7alpha-Hydroxy-3-oxo-5beta-cholan-24-oic acid

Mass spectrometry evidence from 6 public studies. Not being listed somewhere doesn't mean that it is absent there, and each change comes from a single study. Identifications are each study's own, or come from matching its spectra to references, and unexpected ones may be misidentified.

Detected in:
• feces (Mus musculus): 3 studies
• feces (Homo sapiens): 2 studies
• liver (Mus musculus): 1 study

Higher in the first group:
• feces of human infants at risk of allergy; 6 months vs baseline (under 16 weeks), vaginally delivered non-allergic infants: 3.2-fold (n=39)